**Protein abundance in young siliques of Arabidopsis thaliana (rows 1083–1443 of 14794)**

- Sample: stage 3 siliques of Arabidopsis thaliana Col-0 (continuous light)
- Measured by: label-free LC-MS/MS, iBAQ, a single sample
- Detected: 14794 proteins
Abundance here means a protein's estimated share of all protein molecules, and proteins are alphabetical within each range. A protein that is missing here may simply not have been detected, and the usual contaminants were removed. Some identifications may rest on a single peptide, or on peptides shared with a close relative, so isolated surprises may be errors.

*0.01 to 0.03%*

| gene | accession | protein name |
| --- | --- | --- |
| AATP1 | Q39002 | ADP,ATP carrier protein 1, chloroplastic |
| ABCE2 | Q8LPJ4 | ABC transporter E family member 2 |
| ACC1 | Q38970 | Acetyl-CoA carboxylase 1 |
| ACR12 | Q9LZ23 | ACT domain-containing protein ACR12 |
| ACX4 | Q96329 | Acyl-coenzyme A oxidase 4, peroxisomal |
| AGAL1 | Q9FT97 | Alpha-galactosidase 1 |
| AHA11 | Q9LV11 | ATPase 11, plasma membrane-type |
| AIM1 | Q9ZPI6 | Peroxisomal fatty acid beta-oxidation multifunctional protein AIM1 |
| AKR4C10 | Q84TF0 | Aldo-keto reductase family 4 member C10 |
| ALY1 | Q8L773 | THO complex subunit 4A |
| APM1 | Q8VZH2 | Aminopeptidase M1 |
| APS1 | Q9LIK9 | ATP sulfurylase 1, chloroplastic |
| APS2 | Q43870 | ATP sulfurylase 2 |
| APT1 | P31166 | Adenine phosphoribosyltransferase 1, chloroplastic |
| APXT | Q42593 | L-ascorbate peroxidase T, chloroplastic |
| ARAC5 | Q38937 | Rac-like GTP-binding protein ARAC5 |
| ARL8A | Q8VY57 | ADP-ribosylation factor-like protein 8a |
| ARP7 | Q8L4Y5 | Actin-related protein 7 |
| ASP3 | P46644 | Aspartate aminotransferase 3, chloroplastic |
| At1g06760 | P26568 | Histone H1.1 |
| At1g08110 | Q8H0V3 | Lactoylglutathione lyase |
| At1g12570 | AT1G12570 | At1g12570 |
| At1g14940 | AT1G14940 | Bet v I/Major latex protein domain-containing protein |
| AT1G15140 | AT1G15140 |  |
| At1g16350 | Q9SA34 | Inosine-5'-monophosphate dehydrogenase 2 |
| At1g21440 | AT1G21440 | At1g21440 |
| At1g26550 | AT1G26550 | Peptidyl-prolyl cis-trans isomerase |
| At1g27350 | AT1G27350 | At1g27330 |
| At1g29660 | Q9C7N5 | GDSL esterase/lipase At1g29660 |
| At1g42480 | AT1G42480 | TLR4 regulator/MIR-interacting MSAP protein |
| At1g43190 | Q6ICX4 | Polypyrimidine tract-binding protein homolog 3 |
| At1g48610 | Q94AD1 | Putative DNA-binding protein At1g48610 |
| At1g51650 | Q96253 | ATP synthase subunit epsilon, mitochondrial |
| At1g54780 | Q9ZVL6 | UPF0603 protein At1g54780, chloroplastic |
| At1g56415 | AT1G56415 | Thionin-like protein |
| At1g60420 | O80763 | Probable nucleoredoxin 1 |
| At1g63660 | AT1G63660 | GMP synthase [glutamine-hydrolyzing] |
| At1g65270 | AT1G65270 | ER membrane protein complex subunit 10 |
| At1g67350 | AT1G67350 | At1g67350 |
| At1g71950 | AT1G71950 | Inhibitor I9 domain-containing protein |
| At1g72230 | AT1G72230 | (thale cress) hypothetical protein |
| At1g72550 | Q9SGE9 | Phenylalanine--tRNA ligase beta subunit, cytoplasmic |
| At1g76010 | AT1G76010 | Uncharacterized protein At1g76010 |
| At1g78150 | AT1G78150 | (thale cress) hypothetical protein |
| At2g02050 | Q9SKC9 | NADH dehydrogenase [ubiquinone] 1 beta subcomplex subunit 7 |
| At2g05830 | Q9ZUG4 | Methylthioribose-1-phosphate isomerase |
| At2g19940 | Q93Z70 | Probable N-acetyl-gamma-glutamyl-phosphate reductase, chloroplastic |
| At2g21620 | AT2G21620 | (thale cress) hypothetical protein |
| At2g22230 | AT2G22230 | 3-hydroxyacyl-[acyl-carrier-protein] dehydratase |
| At2g24420 | AT2G24420 | AT2G24420 protein |
| At2g31490 | AT2G31490 | At2g31490 |
| At2g31725 | AT2G31725 | (thale cress) hypothetical protein |
| At2g33210 | Q8L7B5 | Chaperonin CPN60-like 1, mitochondrial |
| At2g33220 | O49313 | NADH dehydrogenase [ubiquinone] 1 alpha subcomplex subunit 13-B |
| At2g33410 | AT2G33410 | RRM domain-containing protein |
| At2g39960 | P58684 | Signal peptidase complex subunit 2 |
| At2g45300 | P05466 | 3-phosphoshikimate 1-carboxyvinyltransferase, chloroplastic |
| At3g02200 | AT3G02200 | Eukaryotic translation initiation factor 3 subunit M |
| At3g03270 | AT3G03270 | (thale cress) hypothetical protein |
| At3g03920 | Q8VZT0 | Putative H/ACA ribonucleoprotein complex subunit 1-like protein 1 |
| At3g07680 | Q9S7M9 | Transmembrane emp24 domain-containing protein p24beta2 |
| At3g11780 | AT3G11780 | MD-2-related lipid recognition domain-containing protein / ML domain-containing protein |
| At3g12050 | AT3G12050 | Uncharacterized protein At3g12050 |
| At3g12260 | Q9LHI0 | NADH dehydrogenase [ubiquinone] 1 alpha subcomplex subunit 6 |
| At3g13860 | Q93ZM7 | Chaperonin CPN60-like 2, mitochondrial |
| At3g15680 | AT3G15680 | At3g15680 |
| At3g17160 | AT3G17160 | At3g17160 |
| At3g20790 | AT3G20790 | NAD(P)-binding Rossmann-fold superfamily protein |
| At3g23300 | Q8H118 | Probable methyltransferase PMT1 |
| At3g25290 | Q9LSE7 | Cytochrome b561 and DOMON domain-containing protein At3g25290 |
| At3g44330 | AT3G44330 | Nicalin |
| AT3G47800 | AT3G47800 |  |
| AT3G52500 | AT3G52500 |  |
| AT3G53990 | AT3G53990 |  |
| At3g55430 | AT3G55430 | glucan endo-1,3-beta-D-glucosidase |
| At3g57890 | AT3G57890 | TBCC domain-containing protein 1 |
| At3g62360 | AT3G62360 | Uncharacterized protein At3g62360 |
| At3g63540 | P82658 | Thylakoid lumenal 19 kDa protein, chloroplastic |
| At4g10320 | F4JLM5 | Isoleucine--tRNA ligase, cytoplasmic |
| At4g12890 | AT4G12890 | At4g12890 |
| At4g13200 | Q8LDV3 | Uncharacterized protein At4g13200, chloroplastic |
| At4g13780 | Q9SVN5 | Methionine--tRNA ligase, cytoplasmic |
| At4g21580 | AT4G21580 | Enoyl reductase (ER) domain-containing protein |
| At4g23895 | AT4G23895 | AT4G23895 protein |
| At4g29120 | Q9SZE1 | Probable 3-hydroxyisobutyrate dehydrogenase-like 1, mitochondrial |
| At4g36195 | AT4G36195 | Prolyl carboxypeptidase like protein |
| At4g39280 | Q9T034 | Phenylalanine--tRNA ligase alpha subunit, cytoplasmic |
| At5g01650 | AT5G01650 | Tautomerase/MIF superfamily protein |
| At5g02560 | Q9LZ46 | Probable histone H2A.4 |
| At5g03660 | AT5G03660 | Uncharacterized protein |
| At5g04885 | AT5G04885 | Uncharacterized protein At5g04885 |
| At5g05670 | AT5G05670 | Signal recognition particle receptor subunit beta |
| At5g07560 | AT5G07560 | (thale cress) hypothetical protein |
| At5g08100 | P50287 | Isoaspartyl peptidase/L-asparaginase 1 |
| At5g09550 | Q9LXC0 | Guanosine nucleotide diphosphate dissociation inhibitor At5g09550 |
| At5g10770 | Q8S9J6 | Aspartyl protease family protein At5g10770 |
| At5g10920 | Q9LEU8 | Argininosuccinate lyase, chloroplastic |
| At5g11560 | AT5G11560 | ER membrane protein complex subunit 1 |
| AT5G19290 | AT5G19290 |  |
| At5g20160 | AT5G20160 | H/ACA ribonucleoprotein complex subunit 2 |
| AT5G25757 | AT5G25757 |  |
| At5g27430 | Q53YF3 | Signal peptidase complex subunit 3B |
| At5g36230 | AT5G36230 | ARM repeat superfamily protein |
| At5g39410 | Q8LGI2 | Probable mitochondrial saccharopine dehydrogenase-like oxidoreductase At5g39410 |
| AT5G41970 | AT5G41970 |  |
| AT5G46020 | AT5G46020 |  |
| AT5G54760 | AT5G54760 |  |
| At5g58490 | AT5G58490 | NAD-dependent epimerase/dehydratase domain-containing protein |
| At5g59870 | Q9FJE8 | Probable histone H2A.7 |
| AT5G60160 | AT5G60160 |  |
| At5g63680 | AT5G63680 | Pyruvate kinase |
| At5g64130 | AT5G64130 | (thale cress) hypothetical protein |
| ATP4 | Q04613 | ATP synthase protein MI25 |
| BCAT3 | Q9M401 | Branched-chain-amino-acid aminotransferase 3, chloroplastic |
| BCCP1 | Q42533 | Biotin carboxyl carrier protein of acetyl-CoA carboxylase 1, chloroplastic |
| BCCP2 | Q9LLC1 | Biotin carboxyl carrier protein of acetyl-CoA carboxylase 2, chloroplastic |
| BETAB-AD | Q9SUS3 | Beta-adaptin-like protein B |
| BSD2 | Q9SN73 | Protein BUNDLE SHEATH DEFECTIVE 2, chloroplastic |
| BXL4 | Q9FLG1 | Beta-D-xylosidase 4 |
| CBBY | Q94K71 | CBBY-like protein |
| CCaP1 | Q9SXE9 | Cytosolic calcium-binding protein 1 |
| CDI | Q9XIP8 | Protein CDI |
| CDSP32 | Q9SGS4 | Thioredoxin-like protein CDSP32, chloroplastic |
| CER1 | F4HVY0 | Very-long-chain aldehyde decarbonylase CER1 |
| CER3 | Q8H1Z0 | Very-long-chain aldehyde decarbonylase CER3 |
| CGS1 | P55217 | Cystathionine gamma-synthase 1, chloroplastic |
| CHLD | Q9SJE1 | Magnesium-chelatase subunit ChlD, chloroplastic |
| CHLI1 | P16127 | Magnesium-chelatase subunit ChlI-1, chloroplastic |
| CLO | Q9LNC5 | 110 kDa U5 small nuclear ribonucleoprotein component CLO |
| CLPB3 | Q9LF37 | Chaperone protein ClpB3, chloroplastic |
| CLPR4 | Q8LB10 | ATP-dependent Clp protease proteolytic subunit-related protein 4, chloroplastic |
| COX5B-2 | Q9SSB8 | Cytochrome c oxidase subunit 5b-2, mitochondrial |
| CP33 | Q39061 | RNA-binding protein CP33, chloroplastic |
| CPN60B2 | Q9LJE4 | Chaperonin 60 subunit beta 2, chloroplastic |
| CSE | Q9C942 | Caffeoylshikimate esterase |
| CSN5A | Q8LAZ7 | COP9 signalosome complex subunit 5a |
| CURT1A | O04616 | Protein CURVATURE THYLAKOID 1A, chloroplastic |
| CXE12 | Q9SMN0 | Probable carboxylesterase 12 |
| CYB | Q9FVU0 | Transmembrane emp24 domain-containing protein p24delta4 |
| CYN | O22683 | Cyanate hydratase |
| CYP22 | Q9ZVJ4 | Peptidyl-prolyl cis-trans isomerase CYP22 |
| CYS4 | Q84WT8 | Cysteine proteinase inhibitor 4 |
| DBP | O80837 | Remorin |
| DDI1 | Q1EBV4 | Protein DNA-DAMAGE INDUCIBLE 1 |
| DEK3 | Q9SUA1 | DEK domain-containing chromatin-associated protein 3 |
| DHAD | Q9LIR4 | Dihydroxy-acid dehydratase, chloroplastic |
| DHAR3 | Q8LE52 | Glutathione S-transferase DHAR3, chloroplastic |
| DHS2 | Q00218 | Phospho-2-dehydro-3-deoxyheptonate aldolase 2, chloroplastic |
| DJ1B | Q9MAH3 | Protein DJ-1 homolog B |
| DPE2 | Q8RXD9 | 4-alpha-glucanotransferase DPE2 |
| DRP1C | Q8LF21 | Phragmoplastin DRP1C |
| DRP2B | Q9LQ55 | Dynamin-2B |
| DSK2B | Q9SII8 | Ubiquitin domain-containing protein DSK2b |
| ECA1 | P92939 | Calcium-transporting ATPase 1, endoplasmic reticulum-type |
| EIF6-2 | Q9M060 | Eukaryotic translation initiation factor 6-2 |
| EMB1027 | O23247 | Arginine--tRNA ligase, chloroplastic/mitochondrial |
| EMB1241 | AT5G17710 |  |
| EMB2360 | P42770 | Glutathione reductase, chloroplastic |
| emb2734 | AT5G19820 |  |
| ENDO3 | Q8LDW6 | Endonuclease 3 |
| ENH1 | AT5G17170 |  |
| ENODL17 | Q39131 | Early nodulin-like protein 17 |
| ENODL2 | Q9T076 | Early nodulin-like protein 2 |
| ERF1-2 | Q9LPV8 | Eukaryotic peptide chain release factor subunit 1-2 |
| EXLA1 | Q9LZT4 | Expansin-like A1 |
| EXPA25 | Q9FL77 | Expansin-A25 |
| EXPA4 | O48818 | Expansin-A4 |
| EXPB3 | Q9M0I2 | Expansin-B3 |
| FAB2 | O22832 | Stearoyl-[acyl-carrier-protein] 9-desaturase 7, chloroplastic |
| FAX3 | Q9ZVH7 | Protein FATTY ACID EXPORT 3, chloroplastic |
| FDH | Q570B4 | 3-ketoacyl-CoA synthase 10 |
| FFC | P37107 | Signal recognition particle subunit SRP54, chloroplastic |
| FLK | Q9SR13 | Flowering locus K homology domain |
| FTRC | Q9SJ89 | Ferredoxin-thioredoxin reductase catalytic chain, chloroplastic |
| FTSZ2-2 | Q9LXJ0 | Cell division protein FtsZ homolog 2-2, chloroplastic |
| FYPP3 | Q9LHE7 | Phytochrome-associated serine/threonine-protein phosphatase 3 |
| GAPA2 | Q9LPW0 | Glyceraldehyde-3-phosphate dehydrogenase GAPA2, chloroplastic |
| GASA12 | Q6GKX7 | Gibberellin-regulated protein 12 |
| GBSS1 | Q9MAQ0 | Granule-bound starch synthase 1, chloroplastic/amyloplastic |
| GDH2 | Q38946 | Glutamate dehydrogenase 2 |
| GDPDL4 | Q9FJ62 | Glycerophosphodiester phosphodiesterase GDPDL4 |
| GGH2 | O65355 | Gamma-glutamyl hydrolase 2 |
| GGP1 | Q9M0A7 | Gamma-glutamyl peptidase 1 |
| GHS1 | AT3G27160 |  |
| GLDP2 | O80988 | Glycine dehydrogenase (decarboxylating) 2, mitochondrial |
| GLPK | Q9M8L4 | Glycerol kinase |
| GLY3 | Q9C8L4 | Persulfide dioxygenase ETHE1 homolog, mitochondrial |
| GSDA | Q94BU8 | Guanosine deaminase |
| GSH2 | P46416 | Glutathione synthetase, chloroplastic |
| GSTF6 | P42760 | Glutathione S-transferase F6 |
| GSTU17 | Q9FUS8 | Glutathione S-transferase U17 |
| HAG2 | Q9FJT8 | Histone acetyltransferase type B catalytic subunit |
| HAT | Q9M2N5 | Zinc finger BED domain-containing protein DAYSLEEPER |
| HCF136 | O82660 | Photosystem II stability/assembly factor HCF136, chloroplastic |
| HDT2 | Q56WH4 | Histone deacetylase HDT2 |
| HISN1B | Q8GSJ1 | ATP phosphoribosyltransferase 2, chloroplastic |
| HMGB4 | Q42344 | High mobility group B protein 4 |
| HMGS | P54873 | Hydroxymethylglutaryl-CoA synthase |
| HMT-2 | Q9M1W4 | Homocysteine S-methyltransferase 2 |
| HP30-1 | Q9SCK3 | Chloroplastic import inner membrane translocase subunit HP30-1 |
| HSK | Q8L7R2 | Homoserine kinase |
| HSP70-17 | F4JMJ1 | Heat shock 70 kDa protein 17 |
| HSP70-7 | Q9LTX9 | Heat shock 70 kDa protein 7, chloroplastic |
| HSP90-6 | F4JFN3 | Heat shock protein 90-6, mitochondrial |
| ILL4 | O04373 | IAA-amino acid hydrolase ILR1-like 4 |
| IMDH1 | Q9FMT1 | 3-isopropylmalate dehydrogenase 1, chloroplastic |
| IPS2 | Q38862 | Inositol-3-phosphate synthase isozyme 2 |
| ISPG | F4K0E8 | 4-hydroxy-3-methylbut-2-en-1-yl diphosphate synthase (ferredoxin), chloroplastic |
| KAS2 | Q9C9P4 | 3-oxoacyl-[acyl-carrier-protein] synthase II, chloroplastic |
| KDSA1 | Q9AV97 | 2-dehydro-3-deoxyphosphooctonate aldolase 1 |
| KLCR1 | O81629 | Protein KINESIN LIGHT CHAIN-RELATED 1 |
| LACS2 | Q9XIA9 | Long chain acyl-CoA synthetase 2 |
| LAP2 | Q944P7 | Leucine aminopeptidase 2, chloroplastic |
| LCR24 | Q8LFM0 | Defensin-like protein 163 |
| LRX5 | Q9SN46 | Leucine-rich repeat extensin-like protein 5 |
| LSM2 | Q1H595 | Sm-like protein LSM2 |
| LSM3B | Q9C6K5 | Sm-like protein LSM3B |
| LSM4 | F4K4E3 | Sm-like protein LSM4 |
| MAP2B | Q56Y85 | Methionine aminopeptidase 2B |
| MBF1B | Q9LXT3 | Multiprotein-bridging factor 1b |
| MBS2 | Q9FFD8 | Protein METHYLENE BLUE SENSITIVITY 2 |
| MDAR2 | Q93WJ8 | Monodehydroascorbate reductase 2 |
| MET1 | Q94BS2 | Protein MET1, chloroplastic |
| MFP1 | Q9LW85 | MAR-binding filament-like protein 1 |
| Mge2 | Q8LB47 | GrpE protein homolog 2, mitochondrial |
| MIRO1 | Q8RXF8 | Mitochondrial Rho GTPase 1 |
| MORF8 | Q9LKA5 | Multiple organellar RNA editing factor 8, chloroplastic/mitochondrial |
| MSR1 | Q9LU40 | Protein MANNAN SYNTHESIS-RELATED 1 |
| MSR4 | P54150 | Peptide methionine sulfoxide reductase A4, chloroplastic |
| MVD1 | O23722 | Diphosphomevalonate decarboxylase MVD1, peroxisomal |
| NAA15 | Q8VZM1 | N-terminal acetyltransferase A complex auxiliary subunit NAA15 |
| NAD-ME1 | Q9SIU0 | NAD-dependent malic enzyme 1, mitochondrial |
| NAD-ME2 | Q8L7K9 | NAD-dependent malic enzyme 2, mitochondrial |
| NAD9 | Q95748 | NADH dehydrogenase [ubiquinone] iron-sulfur protein 3 |
| NADP-ME2 | Q9LYG3 | NADP-dependent malic enzyme 2 |
| NAP1;3 | Q94K07 | Nucleosome assembly protein 1;3 |
| NCL | Q8L636 | Sodium/calcium exchanger NCL |
| NEET | Q9FLI7 | CDGSH iron-sulfur domain-containing protein NEET |
| NIFS1 | O49543 | Cysteine desulfurase, mitochondrial |
| NRPB11 | Q38859 | DNA-directed RNA polymerases II, IV and V subunit 11 |
| NSF | Q9M0Y8 | Vesicle-fusing ATPase |
| OASC | Q43725 | Cysteine synthase, mitochondrial |
| OEP24B | Q8H0Y1 | Outer envelope pore protein 24B, chloroplastic |
| OOP | Q94AM1 | Organellar oligopeptidase A, chloroplastic/mitochondrial |
| OPR3 | Q9FUP0 | 12-oxophytodienoate reductase 3 |
| OST1A | Q9SFX3 | Dolichyl-diphosphooligosaccharide--protein glycosyltransferase subunit 1A |
| OST3B | Q9SYB5 | Probable dolichyl-diphosphooligosaccharide--protein glycosyltransferase subunit 3B |
| PAA1 | O81146 | Proteasome subunit alpha type-6-A |
| PAE7 | Q940J8 | Pectin acetylesterase 7 |
| PAI1 | Q42440 | N-(5'-phosphoribosyl)anthranilate isomerase 1, chloroplastic |
| PAP29 | Q9FMK9 | Probable inactive purple acid phosphatase 29 |
| PAP3 | O82291 | Probable plastid-lipid-associated protein 3, chloroplastic |
| PATL3 | Q56Z59 | Patellin-3 |
| PCAP1 | Q96262 | Plasma membrane-associated cation-binding protein 1 |
| PDCB3 | Q9FZ86 | PLASMODESMATA CALLOSE-BINDING PROTEIN 3 |
| PDCB4 | Q93V72 | PLASMODESMATA CALLOSE-BINDING PROTEIN 4 |
| PER34 | Q9SMU8 | Peroxidase 34 |
| PER39 | Q9SUT2 | Peroxidase 39 |
| PER42 | Q9SB81 | Peroxidase 42 |
| PFP-ALPHA1 | Q9SYP2 | Pyrophosphate--fructose 6-phosphate 1-phosphotransferase subunit alpha 1 |
| PIP2-2 | P43287 | Aquaporin PIP2-2 |
| PLAT2 | Q9SIE7 | PLAT domain-containing protein 2 |
| PMD2 | Q9SHJ6 | Peroxisomal and mitochondrial division factor 2 |
| PME58 | Q9FJ21 | Probable pectinesterase/pectinesterase inhibitor 58 |
| PP2AA1 | Q38845 | Serine/threonine-protein phosphatase 2A 65 kDa regulatory subunit A alpha isoform |
| PPL1 | P82538 | PsbP-like protein 1, chloroplastic |
| PRA1B1 | Q9LYN0 | PRA1 family protein B1 |
| PRA1B2 | Q9SIY7 | PRA1 family protein B2 |
| PRA1B4 | O80915 | PRA1 family protein B4 |
| PREP1 | Q9LJL3 | Presequence protease 1, chloroplastic/mitochondrial |
| PROC1 | P54904 | Pyrroline-5-carboxylate reductase |
| PRP19A | Q94BR4 | Pre-mRNA-processing factor 19 homolog 1 |
| PSB27-1 | Q9LR64 | Photosystem II repair protein PSB27-H1, chloroplastic |
| PSB28 | Q8W0Y8 | Photosystem II reaction center PSB28 protein, chloroplastic |
| PSBO2 | Q9S841 | Oxygen-evolving enhancer protein 1-2, chloroplastic |
| PSL4 | Q9FM96 | Glucosidase 2 subunit beta |
| PSRP5 | Q9LER7 | Large ribosomal subunit protein cL37 |
| PTAC16 | Q9STF2 | Protein PLASTID TRANSCRIPTIONALLY ACTIVE 16, chloroplastic |
| PTP1 | O82656 | Protein-tyrosine-phosphatase PTP1 |
| PVA11 | Q8VZ95 | Vesicle-associated protein 1-1 |
| QCR9 | Q9LXJ2 | Cytochrome b-c1 complex subunit 9, mitochondrial |
| RABD2B | Q9FPJ4 | Ras-related protein RABD2b |
| RABG3F | Q9LS94 | Ras-related protein RABG3f |
| RACK1B | Q9C4Z6 | Small ribosomal subunit protein RACK1y |
| RAD23C | Q84L31 | Ubiquitin receptor RAD23c |
| RANBP1B | Q8RWG8 | Ran-binding protein 1 homolog b |
| RANGAP1 | Q9LE82 | RAN GTPase-activating protein 1 |
| RBG3 | Q9FNR1 | Glycine-rich RNA-binding protein 3, mitochondrial |
| RBG5 | Q9C909 | Glycine-rich RNA-binding protein 5, mitochondrial |
| RD19A | P43296 | Cysteine protease RD19A |
| RER4 | Q94CJ5 | Protein RETICULATA-RELATED 4, chloroplastic |
| RGP5 | Q9FFD2 | Probable UDP-arabinopyranose mutase 5 |
| RH3 | Q8L7S8 | DEAD-box ATP-dependent RNA helicase 3, chloroplastic |
| RPL17 | Q9M385 | Large ribosomal subunit protein bL17c |
| RPL17A | Q93VI3 | Large ribosomal subunit protein uL22z |
| RPL18 | Q9SX68 | Large ribosomal subunit protein uL18c |
| RPL18AC | Q9LUD4 | Large ribosomal subunit protein eL20x |
| RPL19B | Q9LUQ6 | Large ribosomal subunit protein eL19z |
| rpl20 | P56794 | Large ribosomal subunit protein bL20c |
| rpl22 | P56795 | Large ribosomal subunit protein uL22c |
| RPL7D | Q9LHP1 | Large ribosomal subunit protein uL30w |
| RPL9D | Q9SZX9 | Large ribosomal subunit protein uL6x |
| RPN8A | O24412 | 26S proteasome non-ATPase regulatory subunit 7 homolog A |
| rpoA | P56762 | DNA-directed RNA polymerase subunit alpha |
| RPP1B | O23095 | Large ribosomal subunit protein P1z |
| RPP2B | Q9SLF7 | Large ribosomal subunit protein P2y |
| RPS31 | O80439 | Small ribosomal subunit protein bTHXc |
| RPS9 | Q9XJ27 | Small ribosomal subunit protein uS9c |
| RPT5A | Q9SEI2 | 26S proteasome regulatory subunit 6A homolog A |
| RTNLB3 | Q9SH59 | Reticulon-like protein B3 |
| SAP130A | AT3G55220 |  |
| SBP1 | O23264 | Selenium-binding protein 1 |
| SBT1.6 | O49607 | Subtilisin-like protease SBT1.6 |
| SDH | Q9FJ95 | Sorbitol dehydrogenase |
| SDH5 | Q9SX77 | Succinate dehydrogenase subunit 5, mitochondrial |
| SEC13A | Q9SRI1 | Protein transport protein SEC13 homolog A |
| SEC23F | Q8VXX0 | Protein transport protein SEC23 F |
| SEC61G2 | AT5G50460 |  |
| SGT1B | Q9SUT5 | Protein SGT1 homolog B |
| sks4 | AT4G22010 |  |
| SMB | AT4G20440 |  |
| SMD1A | Q9SSF1 | Small nuclear ribonucleoprotein SmD1a |
| SOX | Q9S850 | Sulfite oxidase |
| SPMS | Q94BN2 | Spermine synthase |
| SPP2 | Q9SJ66 | Probable sucrose-phosphatase 2 |
| SQD1 | O48917 | UDP-sulfoquinovose synthase, chloroplastic |
| SR34A | A2RVS6 | Serine/arginine-rich splicing factor SR34A |
| SSU3 | Q9LYT7 | 3-isopropylmalate dehydratase small subunit 3 |
| STIC2 | O82230 | Nucleoid-associated protein At2g24020, chloroplastic |
| STR1 | O64530 | Thiosulfate/3-mercaptopyruvate sulfurtransferase 1, mitochondrial |
| STR2 | Q24JL3 | Thiosulfate/3-mercaptopyruvate sulfurtransferase 2 |
| TIC40 | Q9FMD5 | Protein TIC 40, chloroplastic |
| TIF4A-2 | P41377 | Eukaryotic initiation factor 4A-2 |
| TIM8 | Q9XGY4 | Mitochondrial import inner membrane translocase subunit TIM8 |
| TMN1 | Q940G0 | Transmembrane 9 superfamily member 1 |
| TMN7 | Q9LIC2 | Transmembrane 9 superfamily member 7 |
| TOC33 | O23680 | Translocase of chloroplast 33, chloroplastic |
| TOC34 | Q38906 | Translocase of chloroplast 34, chloroplastic |
| TOM20-2 | P82873 | Mitochondrial import receptor subunit TOM20-2 |
| TOM40-1 | Q9LHE5 | Mitochondrial import receptor subunit TOM40-1 |
| TPL | Q94AI7 | Protein TOPLESS |
| TPP2 | F4JVN6 | Tripeptidyl-peptidase 2 |
| TRX2 | Q38879 | Thioredoxin H2 |
| TSA1 | Q42529 | Tryptophan synthase alpha chain, chloroplastic |
| TUBB9 | P29517 | Tubulin beta-9 chain |
| TWN2 | P93736 | Valine--tRNA ligase, mitochondrial 1 |
| UBP13 | Q84WU2 | Ubiquitin C-terminal hydrolase 13 |
| UCH3 | Q8GWE1 | Ubiquitin carboxyl-terminal hydrolase 3 |
| UGD3 | Q9LF33 | UDP-glucose 6-dehydrogenase 3 |
| UP3 | Q9SIP1 | Stress-response A/B barrel domain-containing protein UP3 |
| UPP | Q9M336 | Uracil phosphoribosyltransferase, chloroplastic |
| UVR8 | Q9FN03 | Ultraviolet-B receptor UVR8 |
| UXS2 | Q9LZI2 | UDP-glucuronic acid decarboxylase 2 |
| VDAC4 | Q9FKM2 | Mitochondrial outer membrane protein porin 4 |
| VHA-a3 | Q8W4S4 | V-type proton ATPase subunit a3 |
| VHA-d2 | Q9LHA4 | V-type proton ATPase subunit d2 |
| VHA-H | Q9LX65 | V-type proton ATPase subunit H |
| VPS29 | Q9STT2 | Vacuolar protein sorting-associated protein 29 |
| VSR4 | Q56ZQ3 | Vacuolar-sorting receptor 4 |
| WIN1 | Q9M8M7 | Acetylornithine aminotransferase, chloroplastic/mitochondrial |
| XK2 | Q949W8 | Xylulose kinase 2 |